# Primary metabolite time course in Chlamydomonas reinhardtii cw15 from 1 to 24 h of nitrogen deprivation

Cells of the wall-deficient Chlamydomonas reinhardtii strain CC-400 cw15, grown photomixotrophically on acetate and ammonium, were washed and moved into medium without nitrogen and then sampled over the following day. Nitrogen removal slows and then halts growth, and after several hours the cells begin to store triacylglycerol in oil bodies. Primary metabolites were measured by GC-TOF-MS after methoximation and silylation.

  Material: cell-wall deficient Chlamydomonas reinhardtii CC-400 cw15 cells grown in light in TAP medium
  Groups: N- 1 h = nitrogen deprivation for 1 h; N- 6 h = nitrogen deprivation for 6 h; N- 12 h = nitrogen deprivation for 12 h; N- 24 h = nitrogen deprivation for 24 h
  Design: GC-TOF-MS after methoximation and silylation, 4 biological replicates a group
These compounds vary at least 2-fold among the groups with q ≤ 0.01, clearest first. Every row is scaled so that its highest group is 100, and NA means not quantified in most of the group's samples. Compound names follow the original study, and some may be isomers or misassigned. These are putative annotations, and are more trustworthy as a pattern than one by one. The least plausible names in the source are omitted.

| molecule | N- 1 h | N- 6 h | N- 12 h | N- 24 h |
| --- | --- | --- | --- | --- |
| Guanine | 2 | 26 | 71 | 100 |
| Ketoleucine | 13 | 23 | 59 | 100 |
| 3-Phosphoglyceric acid | 100 | 68 | 34 | 24 |
| Phosphoethanolamine | 100 | 45 | 23 | 24 |
| Palmitoleic acid | 24 | 93 | 92 | 100 |
| Citramalic acid | 100 | 44 | 41 | 38 |
| Glutamic acid | 100 | 61 | 26 | 38 |
| Glucose 1-phosphate | 100 | 53 | 39 | 47 |
| Cysteine | 100 | 69 | 48 | 32 |
| Ribose | 43 | 53 | 75 | 100 |
| Putrescine | 100 | 72 | 47 | 79 |

Guanine and ketoleucine (4-methyl-2-oxovalerate, the keto acid formed when leucine is transaminated) climb steadily to their highest level at 24 h, whereas glutamate, 3-phosphoglycerate, phosphoethanolamine, citramalate and cysteine are highest at 1 h and fall afterwards. These data contain no parallel nitrogen-replete series, so the trends combine nitrogen deprivation with time since transfer to fresh medium.